Metabolites in feces of mice from a type 2 diabetes and glibenclamide–probiotic study (LC-MS negative mode)

Feces were collected from mice in a type 2 diabetes study and profiled by untargeted reverse-phase LC-MS/MS in negative ion mode. The animals included healthy controls, diabetic mice, and diabetic mice given glibenclamide, the probiotic Bifidobacterium animalis B960, or both, and all groups are pooled here. Glibenclamide (glyburide) is a sulfonylurea that lowers blood glucose by closing ATP-sensitive potassium channels in pancreatic beta cells, which triggers insulin release.

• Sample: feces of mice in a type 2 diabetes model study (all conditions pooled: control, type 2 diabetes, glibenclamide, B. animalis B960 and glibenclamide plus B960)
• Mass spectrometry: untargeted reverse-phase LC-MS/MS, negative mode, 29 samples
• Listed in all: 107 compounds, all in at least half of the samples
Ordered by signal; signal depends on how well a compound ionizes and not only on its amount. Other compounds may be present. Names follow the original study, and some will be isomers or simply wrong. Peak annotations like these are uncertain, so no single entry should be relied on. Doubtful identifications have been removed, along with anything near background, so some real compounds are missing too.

{"rank": 1, "metabolite": "Deoxycholic acid"}
{"rank": 2, "metabolite": "Cholic acid"}
{"rank": 3, "metabolite": "omega-Muricholic acid"}
{"rank": 4, "metabolite": "Glyburide"}
{"rank": 5, "metabolite": "Arachidonic acid"}
{"rank": 6, "metabolite": "3-Oxocholic acid"}
{"rank": 7, "metabolite": "Tauro-beta-muricholic acid"}
{"rank": 8, "metabolite": "Allolithocholic acid"}
{"rank": 9, "metabolite": "Taurodeoxycholic acid"}
{"rank": 10, "metabolite": "Dihomo-gamma-linolenic acid"}
{"rank": 11, "metabolite": "Ursodeoxycholic acid"}
{"rank": 12, "metabolite": "p-Cresol sulfate"}
{"rank": 13, "metabolite": "Pentadecanoic acid"}
{"rank": 14, "metabolite": "7-Ketolithocholic acid"}
{"rank": 15, "metabolite": "2-Hydroxyisocaproic acid"}
{"rank": 16, "metabolite": "Palmitoleic acid"}
{"rank": 17, "metabolite": "LPE 15:0"}
{"rank": 18, "metabolite": "Pantothenic acid"}
{"rank": 19, "metabolite": "9,10-DiHOME"}
{"rank": 20, "metabolite": "Taurochenodeoxycholic acid"}
{"rank": 21, "metabolite": "4-Pyridoxic acid"}
{"rank": 22, "metabolite": "LPG 18:1"}
{"rank": 23, "metabolite": "Trehalose"}
{"rank": 24, "metabolite": "Indoxyl sulfate"}
{"rank": 25, "metabolite": "LPE 18:0"}
{"rank": 26, "metabolite": "N-Acetyltaurine"}
{"rank": 27, "metabolite": "Isovalerylglycine"}
{"rank": 28, "metabolite": "N-Acetylleucine"}
{"rank": 29, "metabolite": "3-Methyl-2-oxobutanoic acid"}
{"rank": 30, "metabolite": "Xanthine"}
{"rank": 31, "metabolite": "Phenol sulfate"}
{"rank": 32, "metabolite": "Phenylacetylglycine"}
{"rank": 33, "metabolite": "3-(3-Hydroxyphenyl)propanoic acid"}
{"rank": 34, "metabolite": "N-Acetylglutamine"}
{"rank": 35, "metabolite": "Nicotinic acid"}
{"rank": 36, "metabolite": "Tyrosine"}
{"rank": 37, "metabolite": "N-Acetylglutamic acid"}
{"rank": 38, "metabolite": "N-Acetylalanine"}
{"rank": 39, "metabolite": "13-HODE"}
{"rank": 40, "metabolite": "Butyrylglycine"}
{"rank": 41, "metabolite": "LPG 18:2"}
{"rank": 42, "metabolite": "Azelaic acid"}
{"rank": 43, "metabolite": "N-Acetylmethionine"}
{"rank": 44, "metabolite": "Uridine"}
{"rank": 45, "metabolite": "12,13-DiHOME"}
{"rank": 46, "metabolite": "Citric acid"}
{"rank": 47, "metabolite": "Inosine"}
{"rank": 48, "metabolite": "Heptadecanoic acid"}
{"rank": 49, "metabolite": "Gluconic acid"}
{"rank": 50, "metabolite": "Mevalonic acid"}
{"rank": 51, "metabolite": "Thymidine"}
{"rank": 52, "metabolite": "Sebacic acid"}
{"rank": 53, "metabolite": "Glycerophosphoglycerol"}
{"rank": 54, "metabolite": "Allantoin"}
{"rank": 55, "metabolite": "Hexadecanedioic acid"}
{"rank": 56, "metabolite": "Lithocholic acid 3-sulfate"}
{"rank": 57, "metabolite": "Pseudouridine"}
{"rank": 58, "metabolite": "Taurolithocholic acid"}
{"rank": 59, "metabolite": "gamma-Glu-Ile"}
{"rank": 60, "metabolite": "Val-Val"}
{"rank": 61, "metabolite": "Uric acid"}
{"rank": 62, "metabolite": "N-Acetylmuramic acid"}
{"rank": 63, "metabolite": "Hippuric acid"}
{"rank": 64, "metabolite": "Galacturonic acid"}
{"rank": 65, "metabolite": "N-Acetyltyrosine"}
{"rank": 66, "metabolite": "Suberic acid"}
{"rank": 67, "metabolite": "Enterolactone"}
{"rank": 68, "metabolite": "Mannitol"}
{"rank": 69, "metabolite": "Val-Phe"}
{"rank": 70, "metabolite": "Xanthurenic acid"}
{"rank": 71, "metabolite": "LPE 14:0"}
{"rank": 72, "metabolite": "LPE 20:4"}
{"rank": 73, "metabolite": "N6-Acetyllysine"}
{"rank": 74, "metabolite": "Deoxyuridine"}
{"rank": 75, "metabolite": "O-Desmethylangolensin"}
{"rank": 76, "metabolite": "2-Hydroxyisobutyric acid"}
{"rank": 77, "metabolite": "CAR 4:0"}
{"rank": 78, "metabolite": "Deoxyinosine"}
{"rank": 79, "metabolite": "Tyr-Pro"}
{"rank": 80, "metabolite": "Glu-Val"}
{"rank": 81, "metabolite": "Quinic acid"}
{"rank": 82, "metabolite": "Adipic acid"}
{"rank": 83, "metabolite": "N-Acetylphenylalanine"}
{"rank": 84, "metabolite": "Val-Tyr"}
{"rank": 85, "metabolite": "Dihydroferulic acid"}
{"rank": 86, "metabolite": "Tetradecanedioic acid"}
{"rank": 87, "metabolite": "4-Hydroxyhippuric acid"}
{"rank": 88, "metabolite": "N-Acetyltryptophan"}
{"rank": 89, "metabolite": "Phe-Glu"}
{"rank": 90, "metabolite": "Deoxyguanosine"}
{"rank": 91, "metabolite": "Guanosine"}
{"rank": 92, "metabolite": "Leu-Asn"}
{"rank": 93, "metabolite": "Gly-Tyr"}
{"rank": 94, "metabolite": "Myristoylglycine"}
{"rank": 95, "metabolite": "Trp-Pro"}
{"rank": 96, "metabolite": "Met-Asp"}
{"rank": 97, "metabolite": "LPI 18:1"}
{"rank": 98, "metabolite": "Val-Met"}
{"rank": 99, "metabolite": "Phe-Thr"}
{"rank": 100, "metabolite": "Ala-Glu"}
{"rank": 101, "metabolite": "Asp-Thr"}
{"rank": 102, "metabolite": "Phe-Ala"}
{"rank": 103, "metabolite": "LPI 18:2"}
{"rank": 104, "metabolite": "Biotin"}
{"rank": 105, "metabolite": "Xanthosine"}
{"rank": 106, "metabolite": "N-Palmitoylglycine"}
{"rank": 107, "metabolite": "Methylhistidine"}

Bile acids dominate the top of the list. Deoxycholic acid, a secondary bile acid that gut bacteria make from cholic acid, ranks first, followed by cholic acid and the mouse-typical omega-muricholic acid. Glyburide ranks high only because some of the pooled animals were dosed with it, and it is not a normal fecal metabolite.